## Metabolites in cultures of the oligotrophic marine Synechococcus strain WH8102

WH8102 is a marine Synechococcus strain adapted to warm, nutrient-poor open ocean. Cultures were grown in continuous blue light in artificial seawater medium without added sugar and cell pellets were analysed by untargeted liquid chromatography-mass spectrometry. The cultures were not axenic, so co-occurring heterotrophic bacteria contribute to the profile.

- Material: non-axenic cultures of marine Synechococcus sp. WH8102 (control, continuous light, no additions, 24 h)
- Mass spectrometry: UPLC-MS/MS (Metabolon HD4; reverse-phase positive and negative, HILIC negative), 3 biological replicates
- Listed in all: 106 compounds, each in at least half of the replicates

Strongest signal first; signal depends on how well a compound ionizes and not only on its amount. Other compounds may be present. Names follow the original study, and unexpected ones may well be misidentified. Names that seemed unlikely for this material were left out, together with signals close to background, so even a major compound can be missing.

1. Glutamic acid
2. Pheophytin a
3. Palmitoleic acid
4. Myristic acid
5. Stearic acid
6. Carotene diol
7. Phenylalanine
8. Aspartic acid
9. Arginine
10. Isoleucine
11. Alanine
12. Succinic acid
13. Proline
14. Valine
15. Leucine
16. Methionine
17. Lysine
18. Serine
19. Malic acid
20. Histidine
21. Threonine
22. Citric acid
23. Phosphate
24. Adenosine
25. Spermidine
26. 2-Isopropylmalic acid
27. Glycerophosphoglycerol
28. Xanthine
29. Tyrosine
30. Glucose
31. AMP
32. Sedoheptulose 7-phosphate
33. Tryptophan
34. Glycine
35. Citrulline
36. Glycerol 3-phosphate
37. Uridine
38. Glyceric acid
39. CMP
40. Glutathione disulfide
41. Fumaric acid
42. Inosine
43. Galactosylglycerol (tentative) | seen in 2 of 3
44. Adenine
45. Deoxyuridine
46. Nicotinic acid
47. MG 16:0
48. Methionine sulfoxide
49. N-Acetylglucosamine or N-Acetylgalactosamine
50. Diaminopimelic acid
51. Agmatine
52. Pyroglutamic acid
53. Ornithine
54. Homoserine or Homoserine lactone
55. Guanine
56. 2-Oxoglutaric acid
57. Thymidine
58. Glycerol
59. Guanosine
60. 5'-Methylthioadenosine
61. Dihydroxyacetone phosphate
62. dUMP
63. UDP
64. LPG 16:0 (tentative)
65. PG 16:0_16:1 (tentative)
66. Digalactosylglycerol (tentative)
67. dTMP
68. 6-Phosphogluconic acid
69. Protoporphyrin IX
70. Aconitic acid
71. GMP
72. Hypoxanthine
73. Nicotinic acid mononucleotide
74. dGMP
75. dAMP
76. NAD+
77. UMP | seen in 2 of 3
78. Argininosuccinic acid
79. S-Adenosylhomocysteine
80. dCMP
81. Nicotinamide
82. S-Adenosylmethionine
83. Cysteine
84. Cytosine
85. 5-Aminolevulinic acid
86. 3-Methyl-2-oxobutanoic acid
87. Pantothenic acid
88. Xanthosine
89. FAD
90. 3-Methyl-2-oxovaleric acid
91. Acetyl-CoA
92. Pyridoxal 5'-phosphate
93. 3-Phosphoglyceric acid
94. N2-Acetylornithine
95. Riboflavin
96. FMN
97. Heme
98. Xanthosine 5'-monophosphate
99. Thiamine monophosphate | seen in 2 of 3
100. Phenylpyruvic acid
101. Pseudouridine
102. Phosphoenolpyruvic acid | seen in 2 of 3
103. Adenylosuccinic acid
104. Quinolinic acid | seen in 2 of 3
105. ADP-ribose | seen in 2 of 3
106. CDP | seen in 2 of 3

Glutamate ranks first and pheophytin a, derived from chlorophyll a, second, ahead of palmitoleic and myristic acids. Sedoheptulose 7-phosphate and 6-phosphogluconic acid, intermediates of the Calvin cycle and pentose phosphate pathway, are detected.